## Metabolites in juice from control Isabel Precoce grapes grown in southern Brazil

Isabel Precoce is an early-ripening Vitis labrusca cultivar widely used for juice in Brazil. Here juice was produced by steam extraction from grapes in a southern Brazilian vineyard whose clusters were sprayed with water, as controls for a methyl jasmonate elicitor treatment. The juice was analysed by reverse-phase liquid chromatography with negative-ion mass spectrometry.

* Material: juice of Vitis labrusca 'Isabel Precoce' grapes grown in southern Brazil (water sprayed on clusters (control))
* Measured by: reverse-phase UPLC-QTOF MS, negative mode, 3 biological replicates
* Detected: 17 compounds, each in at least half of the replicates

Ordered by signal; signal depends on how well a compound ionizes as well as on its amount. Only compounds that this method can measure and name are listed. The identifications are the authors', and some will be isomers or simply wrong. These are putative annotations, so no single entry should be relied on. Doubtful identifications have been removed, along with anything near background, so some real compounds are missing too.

rank	name
1	Tartaric acid
2	Isoquercitrin
3	Epicatechin
4	Catechin
5	Myricetin 3-glucoside
6	Procyanidin B1
7	Malic acid
8	Astragalin
9	trans-Piceid
10	Procyanidin B2
11	trans-Caftaric acid
12	Gallic acid
13	cis-Resveratrol
14	Procyanidin B4
15	Kaempferol 3-glucuronide
16	Epigallocatechin
17	Gallocatechin

Tartaric acid leads, followed by isoquercitrin and the flavan-3-ols epicatechin and catechin. Myricetin 3-glucoside, malic acid, kaempferol glycosides, procyanidins and the stilbene piceid are also detected. Because the response differs between compounds in electrospray, the ranking does not give relative amounts. The replicates are separate juice lots processed from grapes of a single vineyard block, not independent plots.